## Metabolites detected in mouse brain by positive-mode reverse-phase LC-MS

Whole brains came from C57 mice that were mock-infected or infected with Japanese encephalitis virus, a neurotropic flavivirus. Some mice were left untreated and others received antibiotics to deplete the gut microbiota or a faecal microbiota transplant. The names below were reported across all brain samples together, without amounts.

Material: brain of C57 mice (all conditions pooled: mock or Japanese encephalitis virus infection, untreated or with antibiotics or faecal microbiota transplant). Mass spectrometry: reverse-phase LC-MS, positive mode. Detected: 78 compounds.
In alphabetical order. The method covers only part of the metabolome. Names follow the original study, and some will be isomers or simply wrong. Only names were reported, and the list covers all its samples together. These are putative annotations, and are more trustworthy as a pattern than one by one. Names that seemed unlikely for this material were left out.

1-Methyladenosine; 1-Methylhistamine; 3,4-Dihydroxyphenylglycol; 5'-Methylthioadenosine; 5-Hydroxyindoleacetic acid; 7-Methylguanosine; Acetylcholine; Adenosine; Alanine.
AMP; Anthranilic acid; Arginine; Aspartic acid; ATP; CAR 12:0; CAR 14:0; CAR 16:0; CAR 18:2.
CAR 22:6; CAR 2:0; CAR 3:0; CAR 4:0; CAR 5:0; Carnitine; Carnosine; Cer 18:1;O2/24:1; Cholesterol.
Choline; Coenzyme A; Creatine; Cystine; Deoxycarnitine; DG 18:0_18:2; DG 18:0_20:4; FAD; Glucose.
Glutamic acid; Glutathione; Glutathione disulfide; Guanine; Guanosine; Histidine; Hypoxanthine; Inosine; Isoleucine.
Kynurenine; Leu-Ile; LPC 14:0; LPC 16:1; LPC 20:4; LPC 22:6; LPE 16:0; LPE 18:1; LPE 22:6.
Methionine sulfoxide; N-Acetylaspartylglutamic acid; Palmitamide; Pantothenic acid; PC 16:0_18:2; PC 16:0_22:6; PC 18:0_22:6; PC 18:1_18:1; PE O-18:1_22:6.
PE P-18:0/20:4; Phosphate; Phosphocholine; Phosphoethanolamine; Proline; S-Adenosylhomocysteine; S-Adenosylmethionine; Serine; Sphinganine.
Thiamine; Threonine; Tryptophan; Tyrosine; Valine; Xanthine.

Neural metabolites such as acetylcholine, N-acetylaspartylglutamic acid and the noradrenaline breakdown product 3,4-dihydroxyphenylglycol appear, together with a series of acylcarnitines from acetyl to docosahexaenoyl. Choline, phosphocholine and several phosphatidylcholines reflect membrane lipid turnover. The list pools infected and uninfected animals, and brain tissue also contains some blood.